== LPA 22:6 ==

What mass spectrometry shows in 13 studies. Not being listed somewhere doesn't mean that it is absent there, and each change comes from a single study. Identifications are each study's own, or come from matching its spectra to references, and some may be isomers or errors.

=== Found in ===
• blood serum (Mus musculus)  3 studies
• heart (Mus musculus)  3 studies
• liver (Mus musculus)  2 studies
• intestinal contents (Cyprinus carpio)  1 study
• blood plasma (Homo sapiens)  1 study
• blood plasma (Mus musculus)  1 study
• gastrocnemius muscle (Mus musculus)  1 study
• heart left ventricle (Mus musculus)  1 study